# Small molecules released by Proteus mirabilis HI4320 into saline

Proteus mirabilis is a leading cause of catheter-associated urinary tract infection. Its urease splits urea into ammonia, which raises urine pH and drives the stone formation that blocks catheters. In this study, cells grown to mid-log phase in LB broth were pelleted, resuspended in saline and incubated for 90 minutes with aeration. The liquid was then filtered through 0.22 µm and 3 kDa filters to give a cell-free supernatant of small secreted or released molecules. This strain served as the reference for screening other urinary-tract bacteria that enhance or dampen its urease activity.

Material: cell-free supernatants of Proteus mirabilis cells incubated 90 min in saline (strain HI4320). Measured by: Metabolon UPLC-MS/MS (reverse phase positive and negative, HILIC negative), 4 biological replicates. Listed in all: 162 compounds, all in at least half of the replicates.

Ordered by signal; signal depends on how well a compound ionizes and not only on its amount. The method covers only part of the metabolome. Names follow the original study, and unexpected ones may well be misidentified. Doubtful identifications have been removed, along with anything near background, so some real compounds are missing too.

  Isoleucine
  Phenylalanine
  Leucine
  Lysine
  Glutamic acid
  Valine
  2-Oxoarginine (tentative)
  Betaine
  Alanine
  Proline
  Ketoleucine
  Pyroglutamic acid
  Methionine
  Threonine
  N-Acetylputrescine
  Arginine
  Tryptophan
  Choline
  Succinic acid
  4-Guanidinobutanoic acid
  Methionine sulfoxide
  Heptanoic acid
  Phenylpyruvic acid
  Adenine
  Uracil
  Imidazoleacetic acid
  3-Methyl-2-oxovaleric acid
  Fumaric acid
  Trehalose
  Glycine
  2,4-Dihydroxybutanoic acid
  Nicotinic acid
  2-Oxoglutaric acid
  Putrescine
  Cyclo(His-Pro)
  Tyrosine
  Gly-Val
  N-Acetylserine
  Citric acid
  2-Hydroxyglutaric acid
  Hypoxanthine
  Histidine
  Pipecolic acid
  Aconitic acid
  3-Methyl-2-oxobutanoic acid
  Cyclo(Leu-Pro)
  Erythronic acid (tentative)
  Citrulline
  Cyclo(Phe-Pro)
  Xanthine
  4-Hydroxyphenylpyruvic acid
  Oxalic acid
  Guanine
  Argininic acid (tentative)
  3-Amino-2-piperidone
  Malic acid
  Glycerophosphocholine
  Cyclo(Pro-Tyr)
  Indole-3-carboxaldehyde
  Glutamine
  Cyclo(Gly-Pro)
  Phosphocholine
  Benzoic acid
  Cyclo(His-Pro) (tentative)
  Phenethylamine
  Isovaleric acid
  N1,N8-Diacetylspermidine (tentative)
  Imidazolelactic acid
  4-Hydroxybenzaldehyde
  Orotic acid
  3-Hydroxy-3-methylglutaric acid
  Pantothenic acid
  2-Pyrrolidinone
  2-Oxoglutaramic acid (tentative)
  Trimethylamine N-oxide
  2-Piperidone
  Butyric acid or Isobutyric acid
  N1-Acetylspermidine or N8-Acetylspermidine
  myo-Inositol
  2-Hydroxy-3-methylbutyric acid
  N-Acetylaspartic acid
  O-Acetylhomoserine
  Cyclo(Phe-Pro) (tentative)
  Alanyl-glutamyl-meso-diaminopimelic acid
  Thymine
  Spermidine
  Leu-Gly
  Thiamine
  N-Acetylthreonine
  N-Acetylglutamic acid
  Cyclo(Pro-Tyr) (tentative)
  2-Methylcitric acid or Homocitric acid
  Creatine
  Mannitol or Sorbitol
  Inosine
  3,4-Dihydroxybutyric acid
  Kynurenine
  Guanidoacetic acid
  N-Acetylleucine
  N-Acetylarginine
  N2-Acetylornithine
  N-Acetylasparagine
  N-Acetylmethionine sulfoxide
  Phenyllactic acid
  Phosphoethanolamine
  Ribonic acid
  N-Acetylalanine
  Dihydrouridine
  trans-4-Hydroxyproline
  N-Acetylphenylalanine
  3-Phosphoglyceric acid
  Methylsuccinic acid
  3-Indoleglyoxylic acid
  N6-Acetyllysine
  7-Methylguanine
  N-Acetylglutamine
  Spermine
  4-Hydroxyphenyllactic acid
  N5-Acetylornithine
  Phe-Gly
  Nicotinamide riboside
  Isovalerylglycine
  Pseudouridine
  Threonic acid
  gamma-Glu-Leu
  Phosphoenolpyruvic acid
  N-Carbamoylalanine
  Saccharopine
  Thioproline
  N-Acetylisoleucine
  Mannonic acid (tentative)
  Homocitrulline
  beta-Alanine
  N-Formylanthranilic acid
  Isobutyrylglycine
  Agmatine
  N-Acetylmethionine
  Pantoic acid
  Tyrosol
  Indolelactic acid
  N-Acetyltyrosine
  gamma-Glu-Gln
  N-Acetylhistidine
  Cysteic acid
  3-Hydroxyhexanoic acid
  Phosphoserine
  Indole-3-carboxylic acid
  N-Acetylmuramic acid
  Kynurenic acid
  N-Formylmethionine
  gamma-Glu-Glu
  Glycerophosphoethanolamine
  N-Acetylvaline
  Glutaric acid
  Dihydroorotic acid
  NAD+
  Ile-Gly
  Xanthosine
  Methionine sulfone
  N2-Acetyllysine
  Glycerophosphoserine (tentative)
  gamma-Glu-Ile (tentative)

Besides free amino acids, the supernatant holds several 2-oxo acids: 2-oxoarginine, ketoleucine, phenylpyruvic acid and 3-methyl-2-oxovaleric acid. These are the products expected from the L-amino acid deaminase typical of Proteus and its relatives. Some of the amino acids may be carried over from the growth broth, despite the wash into saline.